Cer 33:1;O2

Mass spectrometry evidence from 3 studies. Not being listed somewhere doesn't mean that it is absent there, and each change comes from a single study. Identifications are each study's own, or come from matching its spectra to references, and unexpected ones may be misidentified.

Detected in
  whole organism (Caenorhabditis elegans): 1 study
  esophageal squamous cell carcinoma cells (Homo sapiens): 1 study
  tear fluid (Mus musculus): 1 study